## Metabolites detected in Auricularia heimuer fruiting bodies by negative-mode LC-MS

Auricularia heimuer is the black wood-ear mushroom, a jelly fungus widely cultivated for food whose fruiting bodies owe their dark colour to melanin-type pigments. Fruiting bodies from two strains grown under 10%, 15% and 20% oxygen were extracted in aqueous methanol and surveyed by untargeted reverse-phase LC-MS in negative ion mode. The page lists the compounds annotated across all samples together, without amounts.

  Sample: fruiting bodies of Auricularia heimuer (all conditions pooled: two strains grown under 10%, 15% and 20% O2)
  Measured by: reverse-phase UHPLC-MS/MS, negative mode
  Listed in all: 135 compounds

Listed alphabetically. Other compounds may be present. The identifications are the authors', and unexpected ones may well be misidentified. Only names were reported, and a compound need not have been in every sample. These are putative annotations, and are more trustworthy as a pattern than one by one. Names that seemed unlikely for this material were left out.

2-Hydroxy-3-methylbutyric acid; 2-Oxoglutaric acid; 3-Ureidopropionic acid; 9S,10R-DiHOME; Adenine; ADP; ADP-ribose; Ala-Gln; Ala-Lys; Ala-Val; Arabinose; Arg-Ile; Arg-Leu; Arginine; Asn-Met; Asp-Ile; Asp-Phe; Citric acid; Cystathionine; Cystine; Deoxycytidine; Deoxyguanosine; FAD; FMN; Fructose 6-phosphate; Fumaric acid; gamma-Glu-Ile; gamma-Glu-Tyr.
Gln-Ile; Glu-Ala; Glu-Met; Glu-Thr; Glucosamine 6-phosphate; Glucose; Glucose 6-phosphate; Glutamic acid; Glutamine; Gly-Ile; Gly-Lys; Glyceric acid; Glycerol 3-phosphate; Glycerophosphoethanolamine; Guanine; Guanosine; His-Gly; His-Ile; Histidine; Hypoxanthine; Ile-Asn; Ile-Asp; Ile-Gln; Ile-Glu; Ile-His; Ile-Leu; Ile-Lys; Ile-Met.
Ile-Phe; Ile-Ser; Inosine; Leu-Arg; Leu-Asp; Leu-Glu; Leu-Leu; Leu-Lys; Leu-Met; Leu-Ser; Leu-Tyr; Leu-Val; LPA 18:1; LPC 16:0; LPC 16:1; LPC 18:2; LPE 16:1; LPE 18:1; LPE 18:2; LPG 16:0; LPG 18:1; LPG 18:2; LPI 18:2; Lys-Asp; Lys-Thr; Malic acid; Malonic acid; Met-Glu.
Met-Ser; N-Acetylalanine; N-Acetylhexosamine 1-phosphate; N2-Acetylornithine; Nicotinic acid; PA 16:0_18:1; PA 16:0_18:2; PA 18:2_18:2; Pantothenic acid; PC 18:1_18:2; PE 18:2_18:2; Phe-Asn; Phe-Glu; Phe-Ser; Phe-Thr; Phenylpyruvic acid; Pro-Glu; Pro-Thr; Pseudouridine; Pyruvic acid; Ribose 1-phosphate; Sedoheptulose 7-phosphate; Ser-Leu; Ser-Lys; Ser-Tyr; Serine; Shikimic acid; Succinic acid.
Thr-Asp; Thr-Phe; Thr-Trp; Thr-Tyr; Thr-Val; Trehalose; Trehalose 6-phosphate; Trp-Ile; Trp-Leu; Trp-Tyr; Tyr-Thr; Uracil; Uridine; Val-Ala; Val-Arg; Val-Asn; Val-Asp; Val-Glu; Val-Met; Val-Phe; Val-Ser; Val-Tyr; Xanthosine.

Central carbon metabolism is well covered, with glycolytic and pentose-phosphate sugar phosphates, pyruvate and the TCA-cycle acids citrate, 2-oxoglutarate, succinate, fumarate and malate, alongside trehalose, the typical fungal storage sugar, and its precursor trehalose 6-phosphate. Many entries are dipeptides; leucine and isoleucine have identical masses, so the assignment of a dipeptide to one or the other is tentative.